**Metabolites in feces of control mice, negative-ion LC-MS**

Fecal pellets were collected from control mice in a study of how the probiotic Lactobacillus reuteri DSM17938 and its culture supernatant affect a mouse model of Parkinson's disease. These control mice received no probiotic. Metabolites were extracted in cold methanol and profiled by reverse-phase liquid chromatography and mass spectrometry in negative-ion mode, which favours acids and other anions.

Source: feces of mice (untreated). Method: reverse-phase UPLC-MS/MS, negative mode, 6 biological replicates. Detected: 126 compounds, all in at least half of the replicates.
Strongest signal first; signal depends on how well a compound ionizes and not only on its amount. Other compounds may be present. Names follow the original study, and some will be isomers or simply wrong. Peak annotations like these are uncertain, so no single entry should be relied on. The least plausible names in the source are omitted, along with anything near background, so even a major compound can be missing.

3-(3-Hydroxyphenyl)propanoic acid
2'-Deoxyinosine
Enterolactone
2-Hydroxycaproic acid
Succinic acid
Xanthine
Azelaic acid
Glutamic acid
LPE 16:0
9,12,13-TriHOME
Pantothenic acid
Sebacic acid
2-Hydroxyisocaproic acid
N-Acetylneuraminic acid
9-HODE
Kynurenic acid
3-Hydroxyhexadecanoic acid
Glucuronic acid
Malic acid
LPE 15:0
Hydroxyphenyllactic acid
Pseudouridine
Suberic acid
N-Acetylglutamic acid
Xylose
N-Acetylphenylalanine
2-Oxoglutaric acid
Undecanedioic acid
Citrulline
N-Acetylmethionine
Thymidine
2-Hydroxyglutaric acid
Deoxyuridine
2-Hydroxyisobutyric acid
LPE 18:1
Benzoic acid
Inosine
3-Hydroxymyristic acid
Ferulic acid
Dihydroferulic acid
N-Acetylglucosamine
LPE 18:0
Enterodiol
Dihydrocaffeic acid
Tetradecanedioic acid
LPI 16:0
Tryptophan
N-Acetylaspartic acid
N-Acetyltyrosine
Deoxyguanosine
Indolelactic acid
FA 22:5
Guanosine
Phenylalanine
Pantoic acid
Cinnamic acid
LPG 18:2
Hexadecanedioic acid
HODE
LPG 18:0
LPG 16:0
Serine
Citramalic acid
Uric acid
N-Acetylvaline
LPE 17:0
Glutaric acid
N-Acetylalanine
Xanthosine
5-Methyluridine
FA 18:1;O
Docosahexaenoic acid
4-Hydroxyphenylacetic acid
3-Hydroxy-3-methylglutaric acid
Glyceric acid
Biotin
LPE 18:2
Gly-Leu
LPC 18:2
Riboflavin
Ile-Ile
LPE 14:0
Leu-Pro
FA 18:2;O
Orotic acid
Phe-Gly
Acetylglycine
3-Hydroxydodecanoic acid
Arachidonic acid
LPI 18:2
Ile-Val
Butyrylglycine
Myristoylglycine
Caffeic acid
Phe-Pro
Ile-Gly
Ala-Val
Isolithocholic acid
2-Hydroxyphenylacetic acid
Xanthurenic acid
Malonic acid
LPE 16:1
N-Acetyltryptophan
LPS 18:0
Raffinose
3,12-Dioxo-5beta-cholanoic acid
3-Hydroxydecanoic acid
N-Palmitoylglycine
FA 18:2;O2
Gly-Tyr
Phe-Ala
LPG 15:0
LPC 18:3
LPE 20:4
12alpha-Hydroxy-3,7-dioxo-5beta-cholan-24-oic acid
Trehalose
7,12-Diketolithocholic acid
6-Oxopiperidine-2-carboxylic acid
Phe-Val
Adipic acid
Glycitein
5-Hydroxytryptophan
Leu-Ala
Phenol sulfate
Gln-Val
FAD

Among the most intense signals are products of gut bacterial metabolism, such as 3-(3-hydroxyphenyl)propanoic acid from dietary polyphenols and enterolactone from plant lignans, alongside nucleosides, short-chain hydroxy acids and medium-chain dicarboxylic acids. Compounds such as glycitein and ferulic acid probably come from the plant-based chow.